**Small molecules in apple (Malus domestica 'Changfu No. 2' Fuji) terminal flower buds during early differentiation, positive-ion LC-MS**

Terminal flower buds came from medium and short shoots in the lower-middle canopy of 15-year-old Fuji apple trees on Malus robusta rootstock. The trees grew in a crowded orchard that had not been thinned or reshaped, and the buds were sampled early in flower bud differentiation. Metabolites were profiled by untargeted reversed-phase LC-MS in positive ion mode.

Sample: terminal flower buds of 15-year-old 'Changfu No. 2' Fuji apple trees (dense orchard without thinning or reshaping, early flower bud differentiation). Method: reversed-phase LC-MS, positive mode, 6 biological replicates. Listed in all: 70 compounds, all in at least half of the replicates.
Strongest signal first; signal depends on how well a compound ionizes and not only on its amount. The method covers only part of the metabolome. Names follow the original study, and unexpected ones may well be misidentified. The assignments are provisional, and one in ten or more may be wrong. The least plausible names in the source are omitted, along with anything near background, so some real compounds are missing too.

- Choline
- Adenine
- Epicatechin
- Phlorizin
- Arginine
- Hyperoside
- Sorbitol
- Glutamic acid
- Quercetin 3-arabinoside
- Catechin
- Quercitrin
- LPC 16:0
- Phloretin
- Pheophorbide A
- Valine
- Chlorogenic acid
- Trigonelline
- Glutamine
- Cyanidin 3-galactoside
- Proline
- Phenylalanine
- Procyanidin B1
- LPC 18:2
- 4-Hydroxycinnamic acid
- Tryptophan
- Ferulic acid
- Uracil
- Ile-Pro
- Threonine
- Tyrosine
- LPC 18:3
- Guanine
- Glycerophosphocholine
- LPC 18:0
- Guanosine
- 1-O-p-Coumaroyl-beta-D-glucose
- Histidine
- Quercetin
- Nicotinamide
- Caffeic acid
- Corosolic acid
- 5'-Methylthioadenosine
- 2-Oxoglutaric acid
- LPE 16:0
- Phytosphingosine
- Cytidine
- Riboflavin
- DGDG 18:1_18:3
- LPE 18:2
- Leu-Pro
- PE 18:2_18:3
- 1-O-Feruloylglucose
- 1-O-Caffeoylglucose
- LPE 18:3
- DGDG 16:0_18:2
- Val-Leu
- Thiamine
- Leu-Ile
- Leu-Phe
- LPE 18:1
- Leu-Val
- Val-Val
- Ser-Ile
- Ile-Glu
- Phe-Val
- Thr-Leu
- LPC 14:0
- Glu-Leu
- MGDG 16:3_18:3
- Phe-Ala

Choline ranks first, which in part reflects how readily it ionizes in positive mode. Flavan-3-ols (epicatechin, catechin, procyanidin B1), the Malus dihydrochalcones phlorizin and phloretin, and quercetin glycosides such as hyperoside sit high alongside free amino acids. Many short dipeptides were detected at low intensity.